**Metabolite changes between 28 and 42 days after flowering in grains of indica rice cultivar 9311**

Grains of the field-grown indica rice cultivar 9311 were compared at 42 and 28 days after flowering. This covers the transition from a desiccating to a mature, dormant grain. Freeze-dried grain was extracted with aqueous methanol and analysed by reverse-phase LC-MS in positive mode.

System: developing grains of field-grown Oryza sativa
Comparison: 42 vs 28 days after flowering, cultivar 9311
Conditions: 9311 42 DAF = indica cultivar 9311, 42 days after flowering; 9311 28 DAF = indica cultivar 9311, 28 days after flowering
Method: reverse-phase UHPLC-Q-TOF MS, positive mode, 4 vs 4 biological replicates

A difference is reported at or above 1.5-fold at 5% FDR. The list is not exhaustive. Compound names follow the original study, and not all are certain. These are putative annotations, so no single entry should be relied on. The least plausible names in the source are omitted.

Of 54 compounds compared, 4 were higher and none lower in “9311 42 DAF” than in “9311 28 DAF”.

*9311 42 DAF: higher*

| Molecule | Fold change | Replicates agreeing | q |
| --- | --- | --- | --- |
| GABA | 6.1-fold | 4/4 | 3e-07 |
| Proline | 2.4-fold | 4/4 | 0.0002 |
| Leucine | 1.7-fold | 4/4 | 0.0007 |
| Methionine | 1.5-fold | 4/4 | 0.005 |

GABA, proline, leucine and methionine rise, GABA about sixfold.